**Winter versus summer needle metabolites in Chinese cedar (Cryptomeria fortunei) by GC-MS**

Needles of the same young mature Chinese cedar trees in Nanjing, China, were collected on sunny afternoons in late December, at about 8 °C, and in early July, at about 29 °C. The extracts were derivatized and profiled by gas chromatography-mass spectrometry. In winter these needles show damaged chloroplast ultrastructure and lower chlorophyll content and photosystem II efficiency than in summer.

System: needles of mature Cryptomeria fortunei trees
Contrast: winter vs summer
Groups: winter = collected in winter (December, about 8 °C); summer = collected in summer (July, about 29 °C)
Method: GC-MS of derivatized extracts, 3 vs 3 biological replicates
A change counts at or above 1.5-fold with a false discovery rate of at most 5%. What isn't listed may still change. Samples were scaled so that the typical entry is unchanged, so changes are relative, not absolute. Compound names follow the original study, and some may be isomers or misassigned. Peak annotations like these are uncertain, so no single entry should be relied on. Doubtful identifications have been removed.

Of 57 compounds compared, 16 were higher and 8 lower in “winter” than in “summer”.

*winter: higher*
Epicatechin	29×, q=1e-05
Citric acid	19×, q=2e-06
Tryptophan	7.5×, q=0.02
Malic acid	4.8×, q=3e-05
Fructose 6-phosphate	4.5×, q=3e-05
Glucose 6-phosphate	4.2×, q=3e-05
alpha-Tocopherol	3.8×, q=0.0002
GABA	3.8×, q=0.0003
Succinic acid	3×, q=0.0003
N-Acetylglutamic acid	2.9×, q=0.002
Dehydroascorbic acid	2.7×, q=0.0004
Aspartic acid	2.5×, q=0.005
Glycolic acid	1.8×, q=0.005
Galactosylglycerol	1.7×, q=0.01
Ribose	1.7×, q=0.02
Pyroglutamic acid	1.6×, q=0.004

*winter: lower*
Valine	4.7×, q=0.008
Serine	2.8×, q=0.003
Isoleucine	2.8×, q=0.007
Alanine	2.6×, q=0.002
Quinic acid	2.5×, q=0.002
Pyruvic acid	2.2×, q=0.0003
Glyceric acid	1.9×, q=0.0003
Lactic acid	1.8×, q=0.004

In winter needles the flavan-3-ol epicatechin rose most, followed by citric acid, tryptophan, malic acid and the hexose phosphates fructose 6-phosphate and glucose 6-phosphate. The branched-chain amino acids valine and isoleucine fell, as did alanine and serine. The winter and summer collections were made in different years, so seasonal effects cannot be separated from differences between years.